== Grandidentatin ==

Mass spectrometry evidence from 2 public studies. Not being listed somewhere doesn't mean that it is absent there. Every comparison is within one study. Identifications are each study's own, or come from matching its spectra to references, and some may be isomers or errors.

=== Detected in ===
phloem (Populus tremula)  1 study

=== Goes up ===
xylem sap of greenhouse-grown Populus × canescens clone INRA 717-1B4 plants | 0.4 mM vs 2.0 mM ammonium | 1.9× (n=6)
xylem sap of greenhouse-grown Populus × canescens clone INRA 717-1B4 plants | 0.4 mM vs 2.0 mM nitrate | 2.8× (n=5)

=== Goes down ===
xylem sap of greenhouse-grown Populus × canescens clone INRA 717-1B4 plants | nitrate vs ammonium, both at 8.0 mM | 1.8× (n=6)